Title: Phosphorus stress versus nutrient-replete growth in Gephyrocapsa oceanica cells: polar metabolites (negative-ion targeted LC-MS)

Cultures of the coccolithophore Gephyrocapsa oceanica were grown either with no added phosphate (100 µM nitrate) or in replete medium (100 µM nitrate, 6 µM phosphate). Stressed cultures were harvested once their growth had slowed relative to the replete controls, which were taken in exponential phase. Metabolites were quantified per cell by targeted LC-MS/MS. Under phosphate limitation, algae typically recycle internal phosphate and cut back on phosphorylated compounds.

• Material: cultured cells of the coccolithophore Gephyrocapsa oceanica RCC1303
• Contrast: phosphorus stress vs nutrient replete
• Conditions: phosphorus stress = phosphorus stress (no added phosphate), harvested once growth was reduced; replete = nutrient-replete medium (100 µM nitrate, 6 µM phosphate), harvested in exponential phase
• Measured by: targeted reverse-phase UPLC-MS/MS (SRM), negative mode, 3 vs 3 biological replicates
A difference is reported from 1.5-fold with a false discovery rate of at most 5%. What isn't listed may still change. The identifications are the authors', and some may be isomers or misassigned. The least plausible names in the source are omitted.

Of 29 compounds compared, 6 were higher and 8 lower in “phosphorus stress” than in “replete”.

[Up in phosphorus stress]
metabolite	factor
Deoxyguanosine	9×
Citric acid	7.4×
Inosine	3.8×
Xanthosine	3×
Uridine	2.7×
Guanosine	2.6×

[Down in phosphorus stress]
molecule	factor
NADP+	250×
Fructose 6-phosphate	120×
Glucosamine 6-phosphate	61×
AMP	41×
IMP	40×
Xanthine	6.1×
Phosphoglyceric acid	3.1×
N-Acetylglutamic acid	2.1×

Phosphorylated metabolites fall under phosphorus stress: NADP+, fructose 6-phosphate, glucosamine 6-phosphate, AMP and IMP all drop by tens- to hundreds-fold, and phosphoglycerate about threefold. Meanwhile several nucleosides (deoxyguanosine, inosine, xanthosine, uridine, guanosine) rise. This pattern fits the cells stripping phosphate from nucleotides and sugar phosphates.